# Hyp-Leu

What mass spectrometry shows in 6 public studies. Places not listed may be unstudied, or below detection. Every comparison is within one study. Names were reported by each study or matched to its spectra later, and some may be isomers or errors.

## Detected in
  feces (Homo sapiens) — 3 studies
  cecum (Gallus gallus) — 1 study
  cecal content (Mus musculus) — 1 study
  blood serum (Mus musculus) — 1 study